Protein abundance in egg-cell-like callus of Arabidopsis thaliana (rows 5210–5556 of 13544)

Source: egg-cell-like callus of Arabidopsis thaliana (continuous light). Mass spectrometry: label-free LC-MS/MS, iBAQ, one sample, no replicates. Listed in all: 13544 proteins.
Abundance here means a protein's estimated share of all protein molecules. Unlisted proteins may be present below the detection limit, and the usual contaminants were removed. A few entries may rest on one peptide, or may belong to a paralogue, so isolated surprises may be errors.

| Symbol | Protein | Abundance (ppm) |
| --- | --- | --- |
| At1g78800 | Alpha-1,3/1,6-mannosyltransferase ALG2 | 16 |
| At1g12380 | DUF7963 domain-containing protein | 16 |
| HMGB3 | High mobility group B protein 3 | 16 |
| At5g12240 | Uncharacterized protein | 16 |
| TGA6 | Transcription factor TGA6 | 16 |
| FIE | Polycomb group protein FERTILIZATION-INDEPENDENT ENDOSPERM | 16 |
| At4g38980 | Uncharacterized protein At4g38980 | 16 |
| At5g03370 | acylphosphatase | 16 |
| GPT |  | 16 |
| TGH | G patch domain-containing protein TGH | 16 |
| CBSCBSPB1 | CBS domain-containing protein CBSCBSPB1 | 16 |
| At3g10770 | Single-stranded nucleic acid binding R3H protein | 16 |
| At5g53540 | AAA+ ATPase domain-containing protein | 16 |
| At5g06480 | At5g06480 | 16 |
| TNO1 | Trans-Golgi network-localized SYP41-interacting protein 1 | 16 |
| DIM1A | Ribosomal RNA small subunit methyltransferase | 16 |
| RPS17 | Small ribosomal subunit protein uS17c | 16 |
| At3g29170 | (thale cress) hypothetical protein | 16 |
| At4g27680 | 26S proteasome regulatory particle chain RPT6-like protein | 16 |
| PAP24 | Probable inactive purple acid phosphatase 24 | 16 |
| EB1A | Microtubule-associated protein RP/EB family member 1A | 16 |
| At4g26550 | Vesicle transport protein | 16 |
| ABCD1 | ABC transporter D family member 1 | 16 |
| At2g16790 | Gluconokinase | 16 |
| MFL1 | Protein MITOFERRINLIKE 1, chloroplastic | 16 |
| DDB2 | Protein DAMAGED DNA-BINDING 2 | 16 |
| ATJ6 | Chaperone protein dnaJ 6 | 16 |
| PDPK2 | 3-phosphoinositide-dependent protein kinase 2 | 16 |
| At5g05360 | At5g05360 | 16 |
| TBP2 | TATA-box-binding protein 2 | 16 |
| HSP70-8 | Heat shock 70 kDa protein 8 | 16 |
| BHLH13 | Transcription factor bHLH13 | 16 |
| UBC32 | Ubiquitin-conjugating enzyme E2 32 | 16 |
| ADF5 | Actin-depolymerizing factor 5 | 16 |
| PETs | Polyprotein of EF-Ts, chloroplastic | 16 |
| At2g02880 | Mucin-like protein | 16 |
| AT5G56020 |  | 16 |
| SRP14 | Signal recognition particle 14 kDa protein | 16 |
| SULTR1;2 | Sulfate transporter 1.2 | 16 |
| TK1B | Thymidine kinase b | 16 |
| RH10 | DEAD-box ATP-dependent RNA helicase 10 | 16 |
| PRMT6 | Probable protein arginine N-methyltransferase 6 | 16 |
| C50 | Chaperone protein dnaJ 50 | 16 |
| DUF3 | DUF724 domain-containing protein 3 | 16 |
| At5g63000 | Complex I assembly factor TIMMDC1, mitochondrial | 16 |
| At3g18640 | Zinc finger CCCH domain-containing protein 38 | 16 |
| PME35 | Probable pectinesterase/pectinesterase inhibitor 35 | 16 |
| At1g26660 | Prefoldin chaperone subunit family protein | 16 |
| At3g19630 | Radical SAM superfamily protein | 16 |
| PCO1 | Plant cysteine oxidase 1 | 16 |
| At2g16860 | Pre-mRNA-splicing factor SYF2 | 16 |
| At3g51250 | Senescence/dehydration-associated protein At3g51250 | 16 |
| ERABP1 | Auxin-binding protein 1 | 16 |
| AT3G59870 |  | 16 |
| MAPDA | N6-mAMP deaminase | 16 |
| FMOGS-OX4 | Flavin-containing monooxygenase FMO GS-OX4 | 16 |
| BIM2 | Transcription factor BIM2 | 16 |
| VPS28-1 | Vacuolar protein sorting-associated protein 28 homolog 1 | 16 |
| PPX1 | Serine/threonine-protein phosphatase PP-X isozyme 1 | 16 |
| RAF20 | RAF-like serine/threonine-protein kinase 20 | 16 |
| At1g67950 | RRM domain-containing protein | 16 |
| RSA1 | Protein SHORT ROOT IN SALT MEDIUM 1 | 16 |
| At3g48800 | (thale cress) hypothetical protein | 16 |
| APUM23 | Pumilio homolog 23 | 16 |
| PFK2 | ATP-dependent 6-phosphofructokinase 2 | 16 |
| FIP2 | FH protein interacting protein FIP2 | 16 |
| GYRBC | DNA gyrase subunit B, chloroplastic | 16 |
| SCPL7 | Serine carboxypeptidase-like 7 | 16 |
| KINB2 | SNF1-related protein kinase regulatory subunit beta-2 | 16 |
| AT5G64950 |  | 16 |
| RABA1F | Ras-related protein RABA1f | 16 |
| SKI2 | DExH-box ATP-dependent RNA helicase DExH11 | 16 |
| LHP1 | Chromo domain-containing protein LHP1 | 16 |
| LPP1 | Lipid phosphate phosphatase 1 | 16 |
| RBP1 | RNA-binding protein 1 | 16 |
| FLN2 | Fructokinase-like 2, chloroplastic | 16 |
| ML1 | Protein MEI2-like 1 | 16 |
| GLE1 | mRNA export factor GLE1 | 16 |
| At2g40430 | Ribosome biogenesis protein NOP53 | 16 |
| At4g28706 | PfkB-like carbohydrate kinase family protein | 15 |
| RH36 | DEAD-box ATP-dependent RNA helicase 36 | 15 |
| At4g38225 | Glycerol kinase | 15 |
| At5g16060 | COX assembly mitochondrial protein | 15 |
| PCR2 | Protein PLANT CADMIUM RESISTANCE 2 | 15 |
| MAP65-6 | 65-kDa microtubule-associated protein 6 | 15 |
| At1g20410 | tRNA pseudouridine(55) synthase | 15 |
| At1g11090 | (thale cress) hypothetical protein | 15 |
| TOM2A | Tobamovirus multiplication protein 2A | 15 |
| MAP65-2 | 65-kDa microtubule-associated protein 2 | 15 |
| At5g01710 | Methyltransferase | 15 |
| At2g39270 | Probable adenylate kinase 6, chloroplastic | 15 |
| PUX2 | Plant UBX domain-containing protein 2 | 15 |
| PGPS2 | CDP-diacylglycerol--glycerol-3-phosphate 3-phosphatidyltransferase 2 | 15 |
| MED8 | Mediator of RNA polymerase II transcription subunit 8 | 15 |
| At3g05130 | Uncharacterized protein | 15 |
| ELD1 | Glycosyltransferase-like KOBITO 1 | 15 |
| At3g10030 | UMP kinase | 15 |
| PFK1 | ATP-dependent 6-phosphofructokinase 1 | 15 |
| At1g74320 | Probable choline kinase 2 | 15 |
| KLCR2 | Protein KINESIN LIGHT CHAIN-RELATED 2 | 15 |
| CCS | Copper chaperone for superoxide dismutase, chloroplastic/cytosolic | 15 |
| HO1 | Heme oxygenase 1, chloroplastic | 15 |
| RABF2A | Ras-related protein RABF2a | 15 |
| AT5G22870 |  | 15 |
| At5g46620 | (thale cress) hypothetical protein | 15 |
| XYN2 | Endo-1,4-beta-xylanase 2 | 15 |
| At5g18500 | Probable receptor-like protein kinase At5g18500 | 15 |
| QSOX2 | Sulfhydryl oxidase 2 | 15 |
| RPA1C | Replication protein A 70 kDa DNA-binding subunit C | 15 |
| MED17 | Mediator of RNA polymerase II transcription subunit 17 | 15 |
| rps8 | Small ribosomal subunit protein uS8c | 15 |
| At2g34570 | Uncharacterized protein At2g34570 | 15 |
| CPK13 | Calcium-dependent protein kinase 13 | 15 |
| EMB2001 | GTP-binding protein At2g22870 | 15 |
| At4g36010 | Pathogenesis-related thaumatin superfamily protein | 15 |
| IAN13 | Immune-associated nucleotide-binding protein 13 | 15 |
| At5g61450 | P-loop containing nucleoside triphosphate hydrolases superfamily protein | 15 |
| At2g05250 | Uncharacterized protein At2g05250 | 15 |
| FATA | Oleoyl-acyl carrier protein thioesterase 1, chloroplastic | 15 |
| ASIL2 | Trihelix transcription factor ASIL2 | 15 |
| At4g28820 | At4g28820 | 15 |
| At4g01560 | MEE49 | 15 |
| At1g02150 | Pentatricopeptide repeat-containing protein At1g02150 | 15 |
| At5g13310 | (thale cress) hypothetical protein | 15 |
| At2g40280 | Probable methyltransferase PMT23 | 15 |
| SNI1 | Negative regulator of systemic acquired resistance SNI1 | 15 |
| At5g50100 | Uncharacterized protein At5g50100, chloroplastic | 15 |
| At1g28150 | UPF0426 protein At1g28150, chloroplastic | 15 |
| At1g73820 | RNA polymerase II subunit A C-terminal domain phosphatase SSU72 | 15 |
| POLD3 |  | 15 |
| WRKY48 | Probable WRKY transcription factor 48 | 15 |
| CHER1 | Choline transporter protein 1 | 15 |
| PER59 | Peroxidase 59 | 15 |
| At1g78690 | N-acylphosphatidylethanolamine synthase | 15 |
| FAH1 | Dihydroceramide fatty acyl 2-hydroxylase FAH1 | 15 |
| At4g26190 | Uncharacterized protein At4g26190 | 15 |
| CBL1 | Calcineurin B-like protein 1 | 15 |
| COBL7 | COBRA-like protein 7 | 15 |
| AT1G62110 |  | 15 |
| At3g61260 | Uncharacterized protein At3g61260 | 15 |
| PER56 | Peroxidase 56 | 15 |
| At2g28360 | SIT4 phosphatase-associated family protein | 15 |
| PTST | Protein PTST homolog 3, chloroplastic | 15 |
| At1g69680 | (thale cress) hypothetical protein | 15 |
| At4g38760 | Uncharacterized protein AT4g38760 | 15 |
| At3g49725 | GTP-binding protein At3g49725, chloroplastic | 15 |
| TCX5 | Protein tesmin/TSO1-like CXC 5 | 15 |
| CCR4-6 | Carbon catabolite repressor protein 4 homolog 6 | 15 |
| DOF1.8 | Dof zinc finger protein DOF1.8 | 15 |
| ATG16 | Autophagy-related protein 16 | 15 |
| AT3G14900 |  | 15 |
| ALDH3I1 | Aldehyde dehydrogenase family 3 member I1, chloroplastic | 15 |
| At5g17760 | AAA-ATPase At5g17760 | 15 |
| ING2 | PHD finger protein ING2 | 15 |
| MOS1 | Protein MODIFIER OF SNC1 1 | 15 |
| At2g44710 | RNA-binding (RRM/RBD/RNP motifs) family protein | 15 |
| LOT1 | Protein LOWER TEMPERATURE 1 | 15 |
| At4g02400 | U3 ribonucleoprotein (Utp) family protein | 15 |
| At4g12090 | Protein cornichon homolog 5 | 15 |
| AT3G12915 |  | 15 |
| At3g55350 | Protein ALP1-like | 15 |
| ATJ13 | Chaperone protein dnaJ 13 | 15 |
| KOR | Endoglucanase 25 | 15 |
| At4g03020 | Transducin family protein | 15 |
| AT5G54100 |  | 15 |
| ARC6 | Protein ACCUMULATION AND REPLICATION OF CHLOROPLASTS 6, chloroplastic | 15 |
| At2g38840 | Putative guanylate binding protein | 15 |
| JOX2 | Jasmonate-induced oxygenase 2 | 15 |
| SYP81 | Syntaxin-81 | 15 |
| At4g26650 | HnRNP-like protein | 15 |
| At2g40815 | Calcium-dependent lipid-binding (CaLB domain) family protein | 15 |
| At2g18630 | UPF0496 protein At2g18630 | 15 |
| KIN14J | Kinesin-like protein KIN-14J | 15 |
| TAF6B | Transcription initiation factor TFIID subunit 6b | 15 |
| NRPD7 | DNA-directed RNA polymerase IV subunit 7 | 15 |
| At2g42230 | TBCC domain-containing protein 1 | 15 |
| LON2 | Lon protease homolog 2, peroxisomal | 15 |
| PAT1H1 | Protein PAT1 homolog 1 | 15 |
| At3g09250 | Nuclear transport factor 2 (NTF2) family protein | 15 |
| At1g23950 | UPF0725 protein At1g23950 | 15 |
| EMB86 | Alanine--tRNA ligase, chloroplastic/mitochondrial | 15 |
| At1g14910 | Putative clathrin assembly protein At1g14910 | 15 |
| NTMC2T6.1 | C2 domain-containing protein At1g53590 | 15 |
| At1g72690 | At1g72690 | 15 |
| ARR15 | Two-component response regulator ARR15 | 15 |
| OFUT27 | O-fucosyltransferase 27 | 15 |
| At2g39400 | Serine aminopeptidase S33 domain-containing protein | 15 |
| At1g01840 | (thale cress) hypothetical protein | 15 |
| OBE4 | Protein OBERON 4 | 15 |
| AT3G09000 |  | 15 |
| RRP6L2 | Protein RRP6-like 2 | 15 |
| MAK3 | N-alpha-acetyltransferase MAK3 | 15 |
| RPS25D | Small ribosomal subunit protein eS25x | 15 |
| At3g27220 | Kelch repeat-containing protein At3g27220 | 15 |
| SGR2 | Phospholipase SGR2 | 15 |
| VPS41 | Vacuolar protein sorting-associated protein 41 homolog | 15 |
| KLCR3 | Protein KINESIN LIGHT CHAIN-RELATED 3 | 15 |
| At4g02820 | Pentatricopeptide repeat-containing protein At4g02820, mitochondrial | 15 |
| GTF2H2 | General transcription factor IIH subunit 2 | 15 |
| At3g56210 | ARM repeat superfamily protein | 15 |
| At5g11010 | Polynucleotide 5'-hydroxyl-kinase NOL9 | 15 |
| GRIK2 | Serine/threonine-protein kinase GRIK2 | 15 |
| PER24 | Peroxidase 24 | 15 |
| VPS24-1 | Vacuolar protein sorting-associated protein 24 homolog 1 | 15 |
| At5g03900 | Uncharacterized protein At5g03900, chloroplastic | 15 |
| BAM8 | Beta-amylase 8 | 15 |
| At3g13410 | 2-C-methyl-D-erythritol 4-phosphate cytidylyltransferase | 15 |
| At5g03610 | GDSL esterase/lipase At5g03610 | 15 |
| ERG | GTP-binding protein ERG | 15 |
| GRXS16 | Bifunctional monothiol glutaredoxin-S16, chloroplastic | 15 |
| At1g74640 | Alpha/beta-Hydrolases superfamily protein | 15 |
| RPL35C | Large ribosomal subunit protein uL29x | 14 |
| YIP4B | Protein YIP4b | 14 |
| PAP9 | Probable plastid-lipid-associated protein 9, chloroplastic | 14 |
| PTB | Polypyrimidine tract-binding protein homolog 1 | 14 |
| INDH | Iron-sulfur protein required for NADH dehydrogenase, mitochondrial | 14 |
| At2g43945 | Cysteine sulfinate desulfinase/cysteine desulfurase and related enzymes | 14 |
| AT5G47420 |  | 14 |
| FSD3 | Superoxide dismutase [Fe] 3, chloroplastic | 14 |
| SCL14 | Scarecrow-like protein 14 | 14 |
| HVT1 | DExH-box ATP-dependent RNA helicase DExH6 | 14 |
| SUVR5 | Histone-lysine N-methyltransferase SUVR5 | 14 |
| At3g53390 | Transducin/WD40 repeat-like superfamily protein | 14 |
| At1g18180 | 3-oxo-5-alpha-steroid 4-dehydrogenase (DUF1295) | 14 |
| DGK5 | Diacylglycerol kinase 5 | 14 |
| At1g02770 | UPF0725 protein At1g02770 | 14 |
| ISA2 | Isoamylase 2, chloroplastic | 14 |
| KINB1 | SNF1-related protein kinase regulatory subunit beta-1 | 14 |
| At3g11880 | AT3g11880/F26K24_17 | 14 |
| FTRA2 | Ferredoxin-thioredoxin reductase subunit A2, chloroplastic | 14 |
| ABCI19 | ABC transporter I family member 19 | 14 |
| RALF23 | Rapid alkalinization factor 23 | 14 |
| XYLT | Beta-1,2-xylosyltransferase | 14 |
| At1g53430 | Probable LRR receptor-like serine/threonine-protein kinase At1g53430 | 14 |
| CTF18 |  | 14 |
| VHA-a1 | V-type proton ATPase subunit a1 | 14 |
| At1g04985 | (thale cress) hypothetical protein | 14 |
| PER62 | Peroxidase 62 | 14 |
| At2g44020 | Transcription termination factor MTERF4, chloroplastic | 14 |
| At1g07840 | AT1G07840 protein | 14 |
| At5g56730 | Zinc protease PQQL-like | 14 |
| NPF8.1 | Protein NRT1/ PTR FAMILY 8.1 | 14 |
| DMT1 | DNA (cytosine-5)-methyltransferase 1 | 14 |
| At5g49210 | AT5g49210/K21P3_8 | 14 |
| ENT1 | Equilibrative nucleotide transporter 1 | 14 |
| At4g16580 | Probable protein phosphatase 2C 55 | 14 |
| NEDP1 | NEDD8-specific protease 1 | 14 |
| At1g34750 | Probable protein phosphatase 2C 10 | 14 |
| SEC31A | Protein transport protein SEC31 homolog A | 14 |
| ARR4 | Two-component response regulator ARR4 | 14 |
| At5g44390 | Berberine bridge enzyme-like 25 | 14 |
| At5g06430 | Uncharacterized protein At5g06430 | 14 |
| VPS39 | Vacuolar sorting protein 39 | 14 |
| AT1G03830 |  | 14 |
| At1g27430 | GYF domain-containing protein | 14 |
| At1g03140 | Pre-mRNA-splicing factor 18 | 14 |
| AT1G29820 |  | 14 |
| CBSX2 | CBS domain-containing protein CBSX2, chloroplastic | 14 |
| AT5G47590 |  | 14 |
| CYP706A2 |  | 14 |
| TRZ1 | tRNase Z TRZ1 | 14 |
| DDM1 | ATP-dependent DNA helicase DDM1 | 14 |
| At4g10070 | KH domain-containing protein | 14 |
| CPK9 | Calcium-dependent protein kinase 9 | 14 |
| ARD4 | Acireductone dioxygenase 4 | 14 |
| VPS20.2 | Vacuolar protein sorting-associated protein 20 homolog 2 | 14 |
| At1g33230 | TMPIT-like protein | 14 |
| At4g40050 | Signal transducer, putative (DUF3550/UPF0682) | 14 |
| At1g71080 | (thale cress) hypothetical protein | 14 |
| PRA1A1 | PRA1 family protein A1 | 14 |
| MGD1 | Monogalactosyldiacylglycerol synthase 1, chloroplastic | 14 |
| NAPRT2 | Nicotinate phosphoribosyltransferase 2 | 14 |
| At1g19860 | Zinc finger CCCH domain-containing protein 6 | 14 |
| At5g23390 | AT5g23390/T32G24_2 | 14 |
| THO2 | THO complex subunit 2 | 14 |
| CBSDUF6 | DUF21 domain-containing protein At4g33700 | 14 |
| FDH | 3-ketoacyl-CoA synthase 10 | 14 |
| At1g05430 | Uncharacterized protein At1g05430 | 14 |
| At4g36520 | Trichohyalin like protein | 14 |
| At3g49900 | BTB/POZ domain-containing protein At3g49900 | 14 |
| At4g14100 | Uncharacterized protein At4g14100 | 14 |
| At2g26810 | Methyltransferase family protein | 14 |
| At2g34750 | RNA polymerase I specific transcription initiation factor RRN3 protein | 14 |
| At5g63280 | (thale cress) hypothetical protein | 14 |
| At5g58005 | Cytochrome c oxidase, subunit Vib family protein | 14 |
| At4g31350 | Core-2/I-branching beta-1,6-N-acetylglucosaminyltransferase family protein | 14 |
| FUC1 | Alpha-L-fucosidase 1 | 14 |
| S-ACP-DES6 | Stearoyl-[acyl-carrier-protein] 9-desaturase 6, chloroplastic | 14 |
| UKL1 | Uridine/cytidine kinase UKL1, chloroplastic | 14 |
| SR30 | Serine/arginine-rich splicing factor SR30 | 14 |
| DRP4A | Putative dynamin-related protein 4A | 14 |
| At1g73460 | Uncharacterized protein At1g73460 | 14 |
| At3g05480 | RAD9 | 14 |
| At2g47820 | Arginine-glutamic acid dipeptide repeat protein | 14 |
| At1g50140 | P-loop containing nucleoside triphosphate hydrolases superfamily protein | 14 |
| MTERF5 | Transcription termination factor MTERF5, chloroplastic | 14 |
| FDC1 | Ferredoxin C 1, chloroplastic | 14 |
| SUC1 | Sucrose transport protein SUC1 | 14 |
| PEL1 | Protein PELOTA 1 | 14 |
| SBT1.5 | Subtilisin-like protease SBT1.5 | 14 |
| At1g09160 | Probable protein phosphatase 2C 5 | 14 |
| ABCC1 | ABC transporter C family member 1 | 14 |
| At5g65540 | Transcription initiation factor TFIID subunit | 14 |
| GWD1 | Alpha-glucan water dikinase 1, chloroplastic | 14 |
| SCC3 | Sister-chromatid cohesion protein 3 | 14 |
| At4g37090 | Uncharacterized protein | 14 |
| At5g04885 | Uncharacterized protein At5g04885 | 14 |
| RH17 | DEAD-box ATP-dependent RNA helicase 17 | 14 |
| NFXL1 | NF-X1-type zinc finger protein NFXL1 | 14 |
| At1g20540 | Transducin/WD40 repeat-like superfamily protein | 14 |
| RABA4C | Ras-related protein RABA4c | 14 |
| HMGB4 | High mobility group B protein 4 | 14 |
| AT5G47400 |  | 14 |
| MED20A | Mediator of RNA polymerase II transcription subunit 20a | 14 |
| SHH2 | Protein SAWADEE HOMEODOMAIN HOMOLOG 2 | 14 |
| SDH7A | Succinate dehydrogenase subunit 7A, mitochondrial | 14 |
| POL2A | DNA polymerase epsilon catalytic subunit A | 14 |
| RPL24 | Large ribosomal subunit protein uL24c | 14 |
| At5g18630 | Alpha/beta-Hydrolases superfamily protein | 14 |
| At1g51410 | NAD-dependent epimerase/dehydratase domain-containing protein | 14 |
| ERDJ3A | DnaJ protein ERDJ3A | 14 |
| TFB1-1 | General transcription and DNA repair factor IIH subunit TFB1-1 | 14 |
| At4g34730 | Probable ribosome-binding factor A, chloroplastic | 14 |
| AGD3 | ADP-ribosylation factor GTPase-activating protein AGD3 | 14 |
| At4g26310 | Elongation factor P (EF-P) family protein | 14 |
| At3g48410 | Alpha/beta-Hydrolases superfamily protein | 14 |
| MED18 | Mediator of RNA polymerase II transcription subunit 18 | 14 |
| At5g04440 | (thale cress) hypothetical protein | 14 |
| At5g57230 | Thioredoxin superfamily protein | 14 |
| ZFN2 | Zinc finger CCCH domain-containing protein 26 | 14 |
| MAP1B | Methionine aminopeptidase 1B, chloroplastic | 14 |
| At1g67325 | RanBP2-type zinc finger protein At1g67325 | 14 |
| FUT1 | Galactoside 2-alpha-L-fucosyltransferase | 14 |
| At4g29670 | Thioredoxin-like 2-2, chloroplastic | 14 |
| At3g52220 | (thale cress) hypothetical protein | 14 |
| At2g32000 | DNA topoisomerase 3-beta | 14 |
| ALDH3H1 | Aldehyde dehydrogenase family 3 member H1 | 14 |
| WEB1 | Protein WEAK CHLOROPLAST MOVEMENT UNDER BLUE LIGHT 1 | 14 |
| At3g50940 | AAA-ATPase At3g50940 | 14 |
| SYN4 | Sister chromatid cohesion 1 protein 4 | 14 |
| PGL1 | Probable 6-phosphogluconolactonase 1 | 14 |
| CER3 | Very-long-chain aldehyde decarbonylase CER3 | 14 |
| SD25 | G-type lectin S-receptor-like serine/threonine-protein kinase SD2-5 | 14 |
| GAUT11 | Hexosyltransferase GAUT11 | 14 |
| At1g44770 | At1g44770 | 14 |
| SUVH9 | Histone-lysine N-methyltransferase family member SUVH9 | 14 |
| At2g34357 | ARM repeat superfamily protein | 14 |